Amino acids in human granulosa cells from women with hyperandrogenic polycystic ovary syndrome compared with women without PCOS

Granulosa cells, which surround the oocyte and make oestrogen from androgens, were collected from the first aspirated follicle at oocyte retrieval. They were purified by density-gradient centrifugation, and a panel of amino acids and related compounds was measured by targeted LC-MS/MS. Cells from women with hyperandrogenic polycystic ovary syndrome were compared with cells from women without PCOS. SLC1A5 (ASCT2) is a plasma-membrane transporter that imports glutamine and other neutral amino acids into cells.

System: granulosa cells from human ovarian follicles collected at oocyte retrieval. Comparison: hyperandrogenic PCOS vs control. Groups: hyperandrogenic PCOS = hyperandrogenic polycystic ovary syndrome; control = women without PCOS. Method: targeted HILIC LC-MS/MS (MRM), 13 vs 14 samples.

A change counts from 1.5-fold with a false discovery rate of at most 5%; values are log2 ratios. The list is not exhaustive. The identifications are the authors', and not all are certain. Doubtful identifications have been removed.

Of 18 compounds tested, 2 were higher and none lower in “hyperandrogenic PCOS” than in “control”.

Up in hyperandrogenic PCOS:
compound,log2 fold change,replicates agreeing
Glutamic acid,+0.8,10/13
Glutamine,+0.6,10/13

Glutamine and glutamate are both higher in the hyperandrogenic PCOS cells. Glutamate is formed from glutamine by glutaminase and feeds α-ketoglutarate into the TCA cycle, so the pair points to greater glutamine uptake or use.